Metabolites detected in human serum from patients with gallbladder cancer or gallstone disease (positive ion mode)

Serum from patients with gallbladder cancer, with or without gallstones, and from patients with benign gallstone disease was analysed by untargeted reverse-phase liquid chromatography–mass spectrometry in positive ionization mode. Gallstones are a major risk factor for gallbladder cancer, and the benign cases served as the comparison group in the study. The compounds listed were reported across all patients together, without amounts.

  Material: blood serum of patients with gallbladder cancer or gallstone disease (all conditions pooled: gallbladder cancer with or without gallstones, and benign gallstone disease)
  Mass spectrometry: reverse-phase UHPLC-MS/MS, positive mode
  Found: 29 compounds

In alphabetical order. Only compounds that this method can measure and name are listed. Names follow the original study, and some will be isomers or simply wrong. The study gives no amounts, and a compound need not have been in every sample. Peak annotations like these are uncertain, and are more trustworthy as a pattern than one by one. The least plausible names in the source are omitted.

  Arginine (tentative)
  Biliverdin (tentative)
  CAR 10:0 (tentative)
  CAR 12:0 (tentative)
  CAR 16:0
  CAR 2:0 (tentative)
  CAR 3:0 (tentative)
  CAR 8:0 (tentative)
  Carnitine (tentative)
  Cer 18:1;O2/16:0 (tentative)
  Cotinine
  DG 18:1_18:1 (tentative)
  Glutamic acid (tentative)
  Glycerophosphocholine (tentative)
  Ile-Leu (tentative)
  Indole-3-propionic acid (tentative)
  Kynurenic acid
  Kynurenine (tentative)
  LPC 15:0
  LPC 16:0
  LPC 18:0 (tentative)
  Methionine (tentative)
  MG 18:0
  MG 18:1 (tentative)
  Phenylalanine (tentative)
  Riboflavin (tentative)
  Theobromine (tentative)
  Tryptophan (tentative)
  Tyrosine (tentative)

Free carnitine and a ladder of acylcarnitines from acetyl- to palmitoylcarnitine are present, along with tryptophan and its kynurenine-pathway products kynurenine and kynurenic acid. Some names reflect diet or exposure rather than disease, such as cotinine from nicotine and theobromine from cocoa or caffeine metabolism. Most identifications are tentative.